Title: Pristanic acid

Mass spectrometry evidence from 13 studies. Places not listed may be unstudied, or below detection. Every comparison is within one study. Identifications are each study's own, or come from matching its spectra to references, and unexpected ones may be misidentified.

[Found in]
* blood plasma (Homo sapiens); 6 studies
* blood serum (Homo sapiens); 2 studies
* feces (Homo sapiens); 1 study
* blood serum (Mus musculus); 1 study
* longissimus dorsi muscle (Ovis aries); 1 study
* colonic contents (Ovis aries); 1 study
* cecal content (Rattus norvegicus); 1 study

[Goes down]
* transplant recipients without GvHD (day 90) vs healthy sibling donors [EDTA blood plasma of adults]: 2.1x (n=31)
* transplant recipients at acute GvHD onset vs healthy sibling donors [EDTA blood plasma of adults]: 3.1x (n=12)
* high-fat diet (NAFLD) vs standard chow, 12 weeks [blood serum of male C57BL/6 mice]: 2x (n=9)